Metabolites annotated in human serum from adults with and without knee osteoarthritis (positive-ion LC-MS)

Fasting serum from adults aged 50 or older with knee osteoarthritis and from matched controls was analysed in a study of how diet, gut microbiota and blood metabolites relate to the disease. After solvent extraction, metabolites were separated by reverse-phase liquid chromatography and detected in positive-ion mode on a high-resolution Orbitrap instrument. Identities come from matching masses and fragment spectra to libraries and should be treated as putative.

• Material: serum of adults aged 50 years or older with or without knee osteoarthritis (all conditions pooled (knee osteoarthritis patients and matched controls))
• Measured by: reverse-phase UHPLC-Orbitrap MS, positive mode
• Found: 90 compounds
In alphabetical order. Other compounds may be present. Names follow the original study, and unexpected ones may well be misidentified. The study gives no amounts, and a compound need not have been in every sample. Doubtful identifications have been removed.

• 1-Methyladenosine
• 1-Methylhistidine
• 3-Methylglutarylcarnitine
• 5'-Methylthioadenosine
• Adenosine
• Asp-Glu
• Asp-Phe
• Asp-Thr
• Aspartic acid
• Bilirubin
• Caffeine
• CAR 10:0
• CAR 10:1
• CAR 12:0
• CAR 14:0
• CAR 14:1
• CAR 16:0
• CAR 18:0
• CAR 18:1
• CAR 2:0
• CAR 3:0
• CAR 4:0
• CAR 4:0;OH
• CAR 5:0
• CAR 6:0
• CAR 6:0;DC
• CAR 8:0
• Carnitine
• Choline
• Cortisol
• Creatine
• Creatinine
• Deoxycarnitine
• gamma-Glu-Phe
• gamma-Glu-Val
• Glucose
• Glutamine
• Glutarylcarnitine
• Glycerophosphocholine
• Glycodeoxycholic acid
• Histidine
• Hyp-Pro
• Indole-3-propionic acid
• Isoleucine
• Kynurenic acid
• Kynurenine
• LPC 15:0
• LPC 16:0
• LPC 16:1
• LPC 17:0
• LPC 18:1
• LPC 22:5
• LPC P-16:0
• LPC P-18:0
• Lysine
• Methionine
• N-Acetylalanine
• N6,N6,N6-Trimethyllysine
• Oleamide
• Ornithine
• Palmitamide
• Paraxanthine
• PC 16:0_16:0
• PC 16:0_18:1
• PC 16:0_18:2
• PC 18:0_20:4
• PC 18:2_18:2
• PE 16:0_18:2
• Phe-Leu
• Phe-Phe
• Phe-Pro
• Phe-Val
• Phenylalanine
• Picolinic acid
• Pipecolic acid
• Pro-Phe
• Proline
• SM 18:1;O2/16:0
• SM 18:1;O2/18:1
• SM 18:2;O2/16:0
• Stachydrine
• Taurocholic acid
• Theobromine
• Trimethylamine N-oxide
• Tryptophan
• Tyrosine
• Urobilin
• Val-Phe
• Valine
• Xanthine

Acylcarnitines spanning short to long chains are well represented alongside free carnitine and deoxycarnitine, reflecting fatty acid transport into mitochondria. Tryptophan metabolites such as kynurenine, kynurenic acid and the gut-bacterial product indole-3-propionic acid appear, as does trimethylamine N-oxide, which derives partly from microbial metabolism of dietary choline. Caffeine, paraxanthine and theobromine reflect coffee, tea or cocoa intake.